== Glycerophosphoethanolamine ==

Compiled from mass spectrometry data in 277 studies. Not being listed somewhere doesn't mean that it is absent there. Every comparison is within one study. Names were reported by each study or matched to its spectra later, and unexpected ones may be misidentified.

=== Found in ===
  blood plasma (Homo sapiens) [19 studies]
  liver (Mus musculus) [18 studies]
  blood serum (Mus musculus) [17 studies]
  feces (Homo sapiens) [10 studies]
  blood serum (Homo sapiens) [8 studies]
  feces (Mus musculus) [8 studies]
  urine (Homo sapiens) [5 studies]
  brain (Mus musculus) [5 studies]
  cecal contents (Mus musculus) [5 studies]
  milk (Bos taurus) [4 studies]
  colon (Mus musculus) [3 studies]
  colon contents (Mus musculus) [3 studies]
  gastrocnemius muscle (Mus musculus) [3 studies]
  heart (Mus musculus) [3 studies]
  cecal contents (Rattus norvegicus) [3 studies]
  blood serum (Rattus norvegicus) [3 studies]
  blood serum (Sus scrofa) [3 studies]
  head (Drosophila melanogaster) [2 studies]
  liver (Eleutheronema tetradactylum) [2 studies]
  blood serum (Gallus gallus) [2 studies]
  MDA-MB-231 cells (Homo sapiens) [2 studies]
  A549 cells (Homo sapiens) [2 studies]
  breast milk (Homo sapiens) [2 studies]
  intestinal contents (Larimichthys crocea) [2 studies]
  promastigotes (Leishmania donovani) [2 studies]
  lung (Mus musculus) [2 studies]
  intestinal contents (Mus musculus) [2 studies]
  blood plasma (Mus musculus) [2 studies]
  cerebral cortex (Mus musculus) [2 studies]
  quadriceps muscle (Mus musculus) [2 studies]
  bone marrow-derived macrophages (Mus musculus) [2 studies]
  grain (Oryza sativa) [2 studies]
  blood plasma (Rattus norvegicus) [2 studies]
  liver (Rattus norvegicus) [2 studies]
  cultured cells (Saccharomyces cerevisiae) [2 studies]
  cultured cells (Salmonella enterica) [2 studies]
  milk (Sus scrofa) [2 studies]
  bloodstream form (Trypanosoma brucei) [2 studies]
  whey (Acetobacter fabarum with Lactococcus lactis with Bos taurus) [1 study]
  whey (Acetobacter ghanensis with Lactococcus lactis with Bos taurus) [1 study]
  intestinal contents (Acrossocheilus fasciatus) [1 study]
  cultured cells (Aeromonas veronii) [1 study]
  milk (Ailuropoda melanoleuca) [1 study]
  leaf (Amaranthus caudatus) [1 study]
  seed (Amaranthus caudatus) [1 study]
  leaf (Amaranthus cruentus) [1 study]
  seed (Amaranthus cruentus) [1 study]
  leaf (Amaranthus hypochondriacus) [1 study]
  seed (Amaranthus hypochondriacus) [1 study]
  fruiting body (Auricularia heimuer) [1 study]
  taproot (Beta vulgaris) [1 study]
  whole larva (Bombyx mori) [1 study]
  liver (Bos grunniens) [1 study]
  milk (Bos grunniens) [1 study]
  jejunum (Bos grunniens) [1 study]
  jejunum (Bos grunniens with Escherichia coli) [1 study]
  jejunum (Bos grunniens with Escherichia coli with Pediococcus pentosaceus) [1 study]
  blood serum (Bos taurus) [1 study]
  MDBK cells (Bos taurus) [1 study]
  feces (Bos taurus) [1 study]
  kefir (Bos taurus) [1 study]
  rumen fluid (Bos taurus) [1 study]
  mammary epithelial cells (Bos taurus) [1 study]
  milk (Bubalus bubalis) [1 study]
  copepodite (Calanus helgolandicus with Calanus finmarchicus) [1 study]
  milk (Camelus bactrianus) [1 study]
  cultured cells (Candida albicans) [1 study]
  semen (Capra hircus) [1 study]
  skeletal muscle (Capra hircus) [1 study]
  rumen fluid (Capra hircus) [1 study]
  milk (Capra hircus) [1 study]
  antler tip mesenchyme (Cervus nippon) [1 study]
  cultured cells (Chlorella) [1 study]
  cultured cells (Chlorella sp.) [1 study]
  sperm (Crassostrea gigas) [1 study]
  oocytes (Crassostrea gigas) [1 study]
  hindgut (Cyprinus carpio) [1 study]
  hindgut (Cyprinus carpio with Aeromonas hydrophila) [1 study]
  intestinal contents (Cyprinus carpio) [1 study]
  larva (Danio rerio) [1 study]
  intestine (Danio rerio) [1 study]
  whole body (Drosophila melanogaster) [1 study]
  brain (Eleutheronema tetradactylum) [1 study]
  intestine (Eleutheronema tetradactylum) [1 study]
  milk (Equus asinus) [1 study]
  milk (Equus caballus) [1 study]
  hepatopancreas (Eriocheir sinensis) [1 study]
  cultured cells (Escherichia coli) [1 study]
  feces (Felis catus) [1 study]
  root (Fragaria x ananassa) [1 study]
  mycelium (Fusarium oxysporum) [1 study]
  lung (Gallus gallus) [1 study]
  lung (Gallus gallus with Avian orthoavulavirus 1) [1 study]
  cecal contents (Gallus gallus) [1 study]
  seminal plasma (Gallus gallus) [1 study]
  cecum (Gallus gallus) [1 study]
  subcutaneous adipose tissue (Gallus gallus domesticus) [1 study]
  cultured cells (Hannaella zeae) [1 study]
  SiHa cells (Homo sapiens) [1 study]
  HEK293 cells (Homo sapiens) [1 study]
  liver (Homo sapiens) [1 study]
  heart (Homo sapiens) [1 study]
  saliva (Homo sapiens) [1 study]
  HL-60 cells (Homo sapiens) [1 study]
  T47D cells (Homo sapiens) [1 study]
  colorectal tumor (Homo sapiens) [1 study]
  vagina (Homo sapiens) [1 study]
  brain organoids (Homo sapiens) [1 study]
  Huh7 cells (Homo sapiens) [1 study]
  colostrum (Homo sapiens) [1 study]
  HK-2 cells (Homo sapiens) [1 study]
  stomach (Homo sapiens) [1 study]
  AGS cells (Homo sapiens) [1 study]
  left atrial appendage (Homo sapiens) [1 study]
  skin fibroblasts (Homo sapiens) [1 study]
  tear fluid (Homo sapiens) [1 study]
  seminal plasma (Homo sapiens) [1 study]
  A549 cells (Homo sapiens with Alphainfluenzavirus influenzae) [1 study]
  kidney (Homo sapiens) [1 study]
  biliary organoids (Homo sapiens) [1 study]
  bronchial epithelial lining fluid (Homo sapiens) [1 study]
  sputum (Homo sapiens) [1 study]
  Ramos cells (Homo sapiens) [1 study]
  blood (Homo sapiens) [1 study]
  B cells (Homo sapiens) [1 study]
  B cells (Homo sapiens with Human gammaherpesvirus 4) [1 study]
  PC-3M cells (Homo sapiens) [1 study]
  skin (Homo sapiens) [1 study]
  HEK293T cells (Homo sapiens) [1 study]
  patient-derived xenograft tumor (Homo sapiens with Mus musculus) [1 study]
  meconium (Homo sapiens) [1 study]
  leukocytes (Homo sapiens) [1 study]
  uterine fluid (Homo sapiens) [1 study]
  semen (Homo sapiens) [1 study]
  MCF-7 cells (Homo sapiens) [1 study]
  milk (Homo sapiens) [1 study]
  glioblastoma xenograft (Homo sapiens with Mus musculus) [1 study]
  H9 embryonic stem cells (Homo sapiens) [1 study]
  regulatory T cells (Homo sapiens) [1 study]
  pancreas (Homo sapiens) [1 study]
  Panc 10.05 cells (Homo sapiens) [1 study]
  ISE6 cells (Ixodes scapularis) [1 study]
  ISE6 cells (Ixodes scapularis with Anaplasma phagocytophilum) [1 study]
  ISE6 cells (Ixodes scapularis with Borrelia burgdorferi) [1 study]
  ISE6 cells (Ixodes scapularis with Rickettsia buchneri) [1 study]
  cultured cells (Komagataella phaffii) [1 study]
  fermented milk (Lactococcus lactis with Bos taurus) [1 study]
  whey (Lactococcus lactis with Bos taurus) [1 study]
  anterior insular cortex (Macaca fascicularis) [1 study]
  parietal cortex (Macaca fascicularis) [1 study]
  primary visual cortex (Macaca fascicularis) [1 study]
  colon (Macaca fascicularis) [1 study]
  seed (Medicago truncatula) [1 study]
  bone marrow-derived dendritic cells (Mus musculus) [1 study]
  sperm (Mus musculus) [1 study]
  oral squamous cell carcinoma (Mus musculus) [1 study]
  heart left ventricle (Mus musculus) [1 study]
  hippocampus (Mus musculus) [1 study]
  mammary tumor (Mus musculus) [1 study]
  BV-2 cells (Mus musculus) [1 study]
  tumor-associated macrophages (Mus musculus) [1 study]
  4T1 tumor (Mus musculus) [1 study]
  MSIE cells (Mus musculus) [1 study]
  liver tumor (Mus musculus) [1 study]
  colorectal tumor (Mus musculus) [1 study]
  subcutaneous adipose tissue (Mus musculus) [1 study]
  gut contents (Mus musculus) [1 study]
  intestinal contents (Mus musculus with Escherichia coli) [1 study]
  stomach (Mus musculus) [1 study]
  lens (Mus musculus) [1 study]
  lens fiber cells (Mus musculus) [1 study]
  epididymal white adipose tissue (Mus musculus) [1 study]
  skeletal muscle (Mus musculus) [1 study]
  visceral white adipose tissue (Mus musculus) [1 study]
  forebrain (Mus musculus with Toxoplasma gondii) [1 study]
  embryonic stem cells (Mus musculus) [1 study]
  prostate (Mus musculus) [1 study]
  placenta (Mus musculus) [1 study]
  fetal serum (Mus musculus) [1 study]
  embryonic fibroblasts (Mus musculus) [1 study]
  RAW264.7 cells (Mus musculus) [1 study]
  macrophages (Mus musculus) [1 study]
  striatum (Mus musculus) [1 study]
  blood plasma (Oryctolagus cuniculus) [1 study]
  developing grain (Oryza sativa) [1 study]
  leaf (Oryza sativa) [1 study]
  longissimus dorsi muscle (Ovis aries) [1 study]
  milk (Ovis aries) [1 study]
  gill (Penaeus vannamei) [1 study]
  mycelium (Penicillium italicum) [1 study]
  cultured cells (Pseudomonas aeruginosa) [1 study]
  brain (Rattus norvegicus) [1 study]
  colon (Rattus norvegicus) [1 study]
  left ventricle (Rattus norvegicus) [1 study]
  INS-1 cells (Rattus norvegicus) [1 study]
  cultured cells (Schizosaccharomyces pombe) [1 study]
  intestine (Seriola dumerili) [1 study]
  tuber (Solanum tuberosum) [1 study]
  oocytes (Sus scrofa) [1 study]
  placenta (Sus scrofa) [1 study]
  heart (Sus scrofa) [1 study]
  cultured cells (Tetraselmis chuii) [1 study]
  feces (Trachemys scripta elegans) [1 study]
  semen (Tursiops truncatus) [1 study]
  seminal plasma (Tursiops truncatus) [1 study]
  leaf (Vitis vinifera) [1 study]
  cultured cells (Yarrowia lipolytica) [1 study]
  fermented mung bean sour liquid (microbial community with Vigna radiata) [1 study]
  forest soil (microbial community) [1 study]
  kefir (microbial community with Bos taurus) [1 study]
  supragingival dental plaque (microbial community with Homo sapiens) [1 study]

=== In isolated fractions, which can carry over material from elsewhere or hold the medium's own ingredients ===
  cultured cells, extracellular vesicles (Alicyclobacillus acidoterrestris) [1 study]
  flower, culture medium (Dendrobium officinale) [1 study]
  cultured cells, culture medium (Enterococcus faecalis) [1 study]
  Ect1/E6E7 cells, culture medium (Homo sapiens with Gardnerella vaginalis) [1 study]
  End1/E6E7 cells, culture medium (Homo sapiens with Gardnerella vaginalis) [1 study]
  gastric cancer organoids, culture medium (Homo sapiens) [1 study]
  MSIE cells, culture medium (Mus musculus) [1 study]
  cultured cells, culture medium (Proteus mirabilis) [1 study]
  cultured cells, culture medium (Rhizopus microsporus) [1 study]
  cultured cells, culture medium (Saccharomyces cerevisiae) [1 study]
  cultured cells, extracellular vesicles (Shewanella oneidensis) [1 study]
  cultured cells, culture medium (Staphylococcus aureus) [1 study]
  biological soil crust, soil water (microbial community) [1 study]

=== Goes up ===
  Newcastle disease virus infection (MOI 3, 24 h) vs mock [human A549 lung carcinoma cells]: 1.7× (n=5)
  influenza A H1N1 (WSN) infection vs mock [human A549 lung adenocarcinoma cells]: 2.1× (n=6)
  high-fat high-fructose diet vs basal diet (10 weeks) [blood plasma of male Sprague-Dawley rats]: 1.8× (n=6)
  CLN3 exon 7-8 deletion vs wild type, at 24 months [blood serum of Yucatan minipigs]: 1.6× (n=9)
  CLN3 exon 7-8 deletion vs wild type, at 36 months [blood serum of Yucatan minipigs]: 1.9× (n=10)
  postnatal day 56 vs postnatal day 21, vehicle-treated [mid-brain segment including basal ganglia of C57BL/6 mice]: 1.5× (n=6)
  cerulein-induced acute pancreatitis vs untreated, intestinal Muc2 knockout [cecal contents of mice]: 2.8× (n=6)
  intestinal Muc2 knockout vs wild type, both with cerulein-induced acute pancreatitis [cecal contents of mice]: 3.4× (n=5)
  elevated temperature vs ambient, inferior spikelets at 15 days after flowering [dehulled developing grains from inferior spikelets of field-grown rice]: 5.7× (n=6)
  elevated temperature vs ambient, superior spikelets at 15 days after flowering [dehulled developing grains from superior spikelets of field-grown rice]: 1.6× (n=6)
  live G. vaginalis (24 h) vs untreated [culture supernatant of human Ect1/E6E7 ectocervical epithelial cells]: 2.9× (n=3)
  live G. vaginalis (24 h) vs untreated [culture supernatant of human End1/E6E7 endocervical epithelial cells]: 2.9× (n=3)
  ERRα knockout vs wild type [hearts of 15-week-old male FVB mice]: 2.1× (n=8)
  ErbB2 knock-in plus ERRα knockout vs wild type [hearts of 15-week-old male FVB mice]: 2.5× (n=8)
  ErbB2 knock-in plus ERRα knockout vs ErbB2 knock-in alone [hearts of 15-week-old male FVB mice]: 2.2× (n=8)
  cultivar Hopi Red Dye vs Golden Giant [leaves of 2-month-old greenhouse-grown Amaranthus cruentus plants]: 1.6× (n=3)
  tetracycline vs saline [liver of male ICR mice]: 1.6× (n=7)
  carbon tetrachloride-induced acute liver injury vs olive oil control [liver of male C57BL/6J mice]: 1.8× (n=7)
  KMT9α siRNA knockdown vs control siRNA (72 h) [human PC-3M prostate cancer cells]: 2× (n=6)
  ISC1 strains vs Core Group strains [cultured Leishmania donovani promastigotes (stationary phase) cloned from clinical isolates]: 1.8× (n=4)
  clenbuterol (5 days) vs regular water, both overnight fasted [quadriceps muscle of adult male C57BL/6NTac mice]: 1.6× (n=7)
  DMXAA (16 h) vs unstimulated [mouse RAW 264.7 macrophage cells]: 1.7× (n=3)
  high-fat diet vs normal diet, both with vehicle [abdominal subcutaneous adipose tissue of C57BL/6J mice]: 2.2× (n=6)

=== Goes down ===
  Pangxiejiao extract 1 g/kg/d vs none, both on high-fat high-fructose diet [blood plasma of male Sprague-Dawley rats]: 1.6× (n=6)
  acoziborole vs untreated, wild-type cells [cultured bloodstream-form Trypanosoma brucei Lister 427 cells]: 2.4× (n=4)
  Charles River (hyperparasitemia-susceptible) vs Jackson (resistant) vendor mice [cecal content of 7-week-old female C57BL/6 mice]: 2.1× (n=6)
  15 ppt vs 1 ppt salinity, both with 100 µg/L norfloxacin [cells of the halotolerant microalga Chlorella sp. AMC-2 grown in synthetic aquaculture wastewater with 100 µg/L norfloxacin]: 36× (n=3)
  0.02% glucose (starvation) vs 2% glucose [Schizosaccharomyces pombe 972 h- cells grown in EMM2 minimal medium]: 2.2× (n=3)
  0.03% glucose vs 2% glucose [Schizosaccharomyces pombe 972 h- cells grown in EMM2 minimal medium]: 2.9× (n=3)
  0.04% glucose vs 2% glucose [Schizosaccharomyces pombe 972 h- cells grown in EMM2 minimal medium]: 3.5× (n=3)
  sarafloxacin-resistant vs susceptible strain evolved from the same parent [Salmonella enterica serovar Typhimurium CICC21484 cells grown in LB to exponential phase]: 2.4× (n=6)
  elevated temperature vs ambient, superior spikelets at 30 days after flowering [dehulled developing grains from superior spikelets of field-grown rice]: 1.5× (n=6)
  Pkm2 knockout (4-hydroxytamoxifen-induced Cre-ER) vs wild type [immortalized mouse embryonic fibroblasts (Pkm2 floxed, Cre-ER)]: 2× (n=4)
  redeye mutant vs iso31 control [heads of mixed-sex adult Drosophila melanogaster on the iso31 background]: 1.6× (n=5)
  high-fat high-sucrose diet vs low-fat low-sucrose diet [liver of C57BL/6 mice]: 1.9× (n=8)
  postnatal day 56 vs postnatal day 21, vehicle-treated [liver of C57BL/6 mice]: 1.8× (n=6)
  LPS-induced acute lung injury vs PBS [lung tissue of mice]: 2.3× (n=10)
  PDAC tumor vs non-tumor pancreatic tissue [pancreatic tissue from patients with pancreatic ductal adenocarcinoma]: 1.8× (n=33)
  FACS sorting vs directly pelleted [thioglycollate-elicited peritoneal macrophages of 12-week-old C57BL/6 mice]: 2.3× (n=5)
  antibody staining plus FACS sorting vs directly pelleted [thioglycollate-elicited peritoneal macrophages of 12-week-old C57BL/6 mice]: 3.5× (n=5)
  Hi-MYC vs wild type, both on control diet [dorsolateral prostate lobes of 24-week-old FVB mice]: 3.1× (n=6)
  Hi-MYC vs wild type, both on high-fat diet [dorsolateral prostate lobes of 24-week-old FVB mice]: 2.1× (n=6)
  oligomycin (1 µM overnight) vs untreated, wild type [human Ramos Burkitt lymphoma cells]: 2.8× (n=4)
  beinaglutide vs vehicle (7 weeks), both on a high-fat diet [abdominal subcutaneous adipose tissue of C57BL/6J mice]: 2.5× (n=6)

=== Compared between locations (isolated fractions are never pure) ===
  superior vs inferior spikelet grains, ambient, 15 days after flowering [Oryza sativa developing grain]: 3.8× higher (n=6)